Title: Metabolite changes in human in vitro-differentiated adipocytes exposed to 10 µM cadmium chloride

Adipose-derived human mesenchymal stem cells were differentiated into mature adipocytes for two weeks, then exposed to cadmium chloride for 48 hours and compared with untreated adipocytes by untargeted LC-MS. Cadmium is a toxic heavy metal that accumulates in adipose tissue. In cells it is sequestered by metallothioneins and disturbs zinc handling, and at higher doses it causes oxidative stress. The dose used here is about four times the highest concentration measured in human adipose tissue.

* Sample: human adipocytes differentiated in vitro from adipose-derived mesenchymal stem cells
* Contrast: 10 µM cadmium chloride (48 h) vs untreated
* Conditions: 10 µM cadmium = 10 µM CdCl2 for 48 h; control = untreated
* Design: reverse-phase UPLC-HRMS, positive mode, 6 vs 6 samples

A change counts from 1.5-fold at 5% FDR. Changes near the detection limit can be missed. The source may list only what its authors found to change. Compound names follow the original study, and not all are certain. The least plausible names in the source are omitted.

Of 13 compounds tested, none was higher and 7 lower in “10 µM cadmium” than in “control”.

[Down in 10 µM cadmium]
* CAR 2:0  9.2x, 6/6 agree
* Adenosine  2.7x, 6/6 agree
* Uridine  1.9x, 6/6 agree
* Leucine  1.8x, 6/6 agree
* Tyrosine  1.8x, 6/6 agree
* Methionine sulfoxide  1.6x, 6/6 agree
* Proline  1.6x, 6/6 agree

All compounds that passed the test were lower after cadmium. The largest drop was in acetylcarnitine, followed by adenosine, uridine and the amino acids leucine, tyrosine and proline. Only a small set of annotated metabolites was compared, so the list is a narrow window on cell metabolism. The six replicates per group are cultures from a single commercial stem-cell source, not separate individuals.